# Progesterone

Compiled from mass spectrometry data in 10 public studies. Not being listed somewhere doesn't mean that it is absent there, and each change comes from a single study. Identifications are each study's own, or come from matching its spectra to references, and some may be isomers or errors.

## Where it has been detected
- blood serum (Homo sapiens)  3 studies
- blood plasma (Bos taurus)  2 studies
- blood serum (Bos taurus)  1 study
- ovary (Capra hircus)  1 study
- blood plasma (Homo sapiens)  1 study

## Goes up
- blood serum of Holstein dairy cattle; heifers vs growing heifers, both under normal conditions: 2.8× (n=6)
- cerebral cortex of juvenile male Wistar rats; IDPN-induced tic disorder model vs saline control: 4.4× (n=5)
- striatum of juvenile male Wistar rats; IDPN-induced tic disorder model vs saline control: 4.7× (n=5)
- thalamus of juvenile male Wistar rats; IDPN-induced tic disorder model vs saline control: 3× (n=5)

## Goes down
- serum of Sprague-Dawley rats; podophyllotoxin (20 mg/kg/day) vs control: 3.1× (n=7)
- blood serum of Holstein dairy cattle; lactating cows vs heifers, both under normal conditions: 1.6× (n=6)